Metabolites detected in mouse liver by negative-mode reverse-phase LC-MS/MS

Livers were taken from mice fed normal chow or a high-fat diet, a common model of metabolic dysfunction-associated steatotic liver disease (fatty liver), and some of the high-fat-fed mice were also given camel milk-derived exosomes by mouth. Tissue was extracted with cold methanol and profiled by untargeted reverse-phase UHPLC-MS/MS in negative ion mode. This page lists the compounds annotated across all of these livers together.

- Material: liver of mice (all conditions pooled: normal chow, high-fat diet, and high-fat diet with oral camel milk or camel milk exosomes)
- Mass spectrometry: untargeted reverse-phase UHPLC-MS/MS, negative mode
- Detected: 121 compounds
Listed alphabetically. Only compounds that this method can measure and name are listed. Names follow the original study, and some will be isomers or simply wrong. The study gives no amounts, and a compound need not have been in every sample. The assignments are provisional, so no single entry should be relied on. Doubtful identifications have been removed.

- 12,13-DiHOME
- 12-Ketolithocholic acid
- 13-HODE
- 2-Hydroxyglutaric acid
- 2-Oxobutanoic acid
- 3-Hydroxybutyric acid
- 3-Methylhistidine
- 3-Phosphoglyceric acid
- 6-Phosphogluconic acid
- 7alpha-Hydroxy-3-oxo-5beta-cholan-24-oic acid
- 9,10-DiHOME
- ADP-ribose
- Ala-Trp
- Allantoin
- Ascorbic acid
- Asn-Gln
- Asn-Ser
- Asp-Leu
- Aspartic acid
- Behenic acid
- Butyrylglycine
- Chenodeoxycholic acid
- Citric acid
- dAMP
- Deoxyuridine
- Dephospho-CoA
- Dihomo-gamma-linolenic acid
- Dihydrouracil
- FAD
- FMN
- Fructose 1,6-bisphosphate
- gamma-Glu-Gly
- gamma-Glu-Phe
- gamma-Glu-Ser
- gamma-Glu-Tyr
- Glu-Leu
- Gluconic acid
- Glucosamine 6-phosphate
- Gly-Leu
- Gly-Lys
- Gly-Met
- Gly-Phe
- Glycerophosphoethanolamine
- Glycerophosphoglycerol
- Glycerophosphoinositol
- GMP
- Heptadecanoic acid
- Hexadecanedioic acid
- Hippuric acid
- Hydroxyphenyllactic acid
- Hypotaurine
- Hypoxanthine
- Indole-3-acetic acid
- Indoxyl sulfate
- Inosine
- Isovalerylglycine
- Lauric acid
- Lignoceric acid
- LPC 18:1
- LPC 18:2
- LPE 16:0
- LPE 18:1
- LPE 22:4
- LPE 22:5
- LPE 22:6
- LPI 20:4
- Malic acid
- Myristic acid
- Myristoleic acid
- N-Acetylglucosamine
- N-Acetylglucosamine 1-phosphate
- N-Acetylglutamic acid
- N-Acetylneuraminic acid
- NAD+
- p-Cresol sulfate
- Palmitic acid
- Palmitoleic acid
- Pantothenic acid
- PE 16:0_18:1
- PE 16:0_20:4
- Pentadecanoic acid
- Phenylalanine
- Phosphoethanolamine
- PI 18:0_20:4
- Pro-Gly
- Pyridoxal 5'-phosphate
- Pyroglutamic acid
- Riboflavin
- Ribose 5-phosphate
- S-Lactoylglutathione
- Sebacic acid
- Sedoheptulose 7-phosphate
- Ser-Gly
- Ser-His
- Ser-Phe
- Ser-Val
- Serine
- Stearoylglycine
- Succinic acid
- Taurine
- Taurochenodeoxycholic acid
- Taurocholic acid
- Taurolithocholic acid
- Tetradecanedioic acid
- Threonic acid
- Threonine
- Thymidine
- Tiglylglycine
- Trp-Ile
- Trp-Pro
- Tyr-Leu
- Tyr-Pro
- Undecanedioic acid
- Uracil
- Uric acid
- Uridine
- Val-Asp
- Val-Leu
- Val-Phe
- Val-Tyr
- Xanthosine

Negative mode captures many acidic compounds, including sugar phosphates from glycolysis and the pentose phosphate pathway, TCA cycle acids such as citrate, malate and succinate, free fatty acids, and taurine-conjugated bile acids. Several compounds, such as indoxyl sulfate, p-cresol sulfate and hippuric acid, are formed by host conjugation, largely in the liver, of gut microbial products that arrive through the portal blood.